**Metabolites of Gastrodia elata tuber homogenate fermented with Heyndrickxia coagulans (negative-mode LC-MS)**

Gastrodia elata is a medicinal orchid whose tuber is rich in 4-hydroxybenzyl derivatives such as gastrodin and the parishins. Fresh tubers were homogenized in water and heated to 70 °C. They were then inoculated 1:20 with Heyndrickxia coagulans (formerly Bacillus coagulans), a spore-forming, lactic-acid-producing bacterium grown in MRS broth. After 6 days of sealed fermentation at 37 °C the pH had fallen to about 4, and the product was heated at 60 °C and extracted with methanol/acetonitrile.

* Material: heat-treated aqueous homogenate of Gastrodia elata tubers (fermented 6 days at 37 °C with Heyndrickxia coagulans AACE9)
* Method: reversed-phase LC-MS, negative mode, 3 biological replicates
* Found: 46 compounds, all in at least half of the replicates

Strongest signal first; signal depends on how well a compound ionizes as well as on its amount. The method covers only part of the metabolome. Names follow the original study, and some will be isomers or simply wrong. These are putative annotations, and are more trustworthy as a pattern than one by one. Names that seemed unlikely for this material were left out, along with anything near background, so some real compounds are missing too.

* Parishin E
* Malic acid
* Gluconic acid
* Glucose 6-phosphate
* LPE 16:0
* cis-Aconitic acid
* UDP-N-acetylglucosamine
* Glutamine
* GABA
* Glycerol 3-phosphate
* UMP
* Azelaic acid
* Glu-Ala
* Tyrosine
* 2-Oxoglutaric acid
* Ribose
* N-Acetylglutamic acid
* Uridine
* GMP
* LPG 18:2
* Malonic acid
* Quinic acid
* LPE 18:0
* Phosphoethanolamine
* Asp-Gly
* N6-(4-Hydroxybenzyl)adenosine
* Fumaric acid
* gamma-Glu-Ile
* 4-Hydroxybenzoic acid
* Parishin
* gamma-Glu-Phe
* Asn-Asp
* Xanthine
* Bis(4-hydroxybenzyl)sulfide
* 4-(Hydroxymethyl)-2-[(4-hydroxyphenyl)methyl]phenol
* 1-(4-Hydroxybenzyl)-4-methoxy-9,10-dihydrophenanthrene-2,7-diol
* IMP
* Thymidine
* Inosine
* gamma-Glu-Tyr
* 1,6-bis(p-hydroxybenzyl)-4-methoxy-9,10-dihydrophenanthrene
* 4-Hydroxybenzyl alcohol
* Glu-Leu
* LPC 18:3
* Gastrol
* Leu-Phe

Parishin E remains the most prominent annotation, with malic acid, gluconic acid and glucose 6-phosphate next. Lysophosphatidylethanolamines and gamma-glutamyl dipeptides are detected alongside the Gastrodia 4-hydroxybenzyl compounds. The product contains bacterial cells and may contain MRS broth carried over with the inoculum, so not everything here comes from the tuber.